## Catechol

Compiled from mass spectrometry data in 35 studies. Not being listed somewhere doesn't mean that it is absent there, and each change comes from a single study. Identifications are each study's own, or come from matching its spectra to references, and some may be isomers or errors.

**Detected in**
  feces (Homo sapiens) — 7 studies
  urine (Homo sapiens) — 5 studies
  feces (Mus musculus) — 5 studies
  blood plasma (Bos taurus) — 2 studies
  blood serum (Homo sapiens) — 2 studies
  rumen fluid (Bos grunniens) — 1 study
  rectal contents (Bos taurus) — 1 study
  rumen fluid (Bos taurus) — 1 study
  blood serum (Bos taurus) — 1 study
  intestinal contents (Gallus gallus) — 1 study
  feces (Gallus gallus) — 1 study
  blood plasma (Homo sapiens) — 1 study
  feces (Mus musculus with Limosilactobacillus fermentum) — 1 study
  colon contents (Mus musculus) — 1 study
  blood plasma (Oryctolagus cuniculus) — 1 study
  colonic contents (Ovis aries) — 1 study
  feces (Ovis aries) — 1 study
  rumen contents (Ovis aries) — 1 study
  root (Populus trichocarpa) — 1 study
  root (Populus x canescens) — 1 study
  root (Populus x canescens with Paxillus involutus) — 1 study
  urine (Rattus norvegicus) — 1 study

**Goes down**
  day of calving vs 21 days prepartum — blood plasma of multiparous Holstein dairy cows — 2.1x (n=22)